# BMP 36:3

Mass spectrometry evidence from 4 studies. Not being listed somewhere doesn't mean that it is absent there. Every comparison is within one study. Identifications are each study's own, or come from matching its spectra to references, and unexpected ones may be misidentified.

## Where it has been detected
• CHO-K1 cells (Cricetulus griseus) | 1 study
• heart left ventricle (Homo sapiens) | 1 study
• heart (Mus musculus) | 1 study
• brown adipose tissue (Mus musculus) | 1 study